== Negative-ion LC-MS lipid profile of retroperitoneal fat from wild-type Wuzhishan pigs ==

Retroperitoneal adipose tissue lies behind the peritoneum in the abdominal cavity. It was taken from fasted adult female wild-type Wuzhishan minipigs, the controls in a study of pigs with both APOE and LDLR knocked out. Extracts were analysed by C30 reversed-phase chromatography with negative-ion high-resolution MS.

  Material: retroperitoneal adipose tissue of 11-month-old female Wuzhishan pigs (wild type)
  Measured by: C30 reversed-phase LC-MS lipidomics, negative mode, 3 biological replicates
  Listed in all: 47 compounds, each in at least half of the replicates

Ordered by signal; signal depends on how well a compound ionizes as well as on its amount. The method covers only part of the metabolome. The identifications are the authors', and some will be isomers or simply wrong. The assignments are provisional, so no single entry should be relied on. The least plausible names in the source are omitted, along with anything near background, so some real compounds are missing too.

Oleic acid; TG 18:0_18:1_18:1; Arachidonic acid; Stearic acid; Docosapentaenoic acid; FA 20:2; LPC 18:2; Palmitic acid; LPE 20:4; MG 18:0; Cer 18:1;O2/24:0; Cholesterol sulfate; Adrenic acid; Gondoic acid; MG 16:0; DG 18:1_18:1; DG 16:1_18:1; DG 18:1_18:2; PE P-18:0/20:5; PE P-18:1/22:6; Cer 18:1;O2/18:0; LPE 18:1; Cer 18:1;O2/22:0; LPC 18:1; Cer 18:1;O2/23:0.
DG 16:0_18:0; Cer 18:1;O2/20:0; LPC 20:4; Palmitoleic acid; DG 18:0_18:1; PE P-18:0_20:4; PS 18:1_22:6; Cer 18:0;O2/16:0; PE P-18:0/22:6; Dihomo-gamma-linolenic acid; PE 16:0_22:6; DG 18:0_18:0; LPI 20:4; LPC 20:3; Cer 18:0;O2/22:0; LPE 16:0; Docosahexaenoic acid; Myristic acid; FA 24:1; LPC 16:1; LPE 16:1; Palmitoylethanolamide.

Oleic acid heads the list, followed by a triacylglycerol with stearic and oleic chains and by arachidonic, stearic and docosapentaenoic acids. Monoacylglycerols and diacylglycerols, intermediates of triacylglycerol turnover, are consistently detected. Free acids ionize strongly in this mode, so their prominence partly reflects detection bias.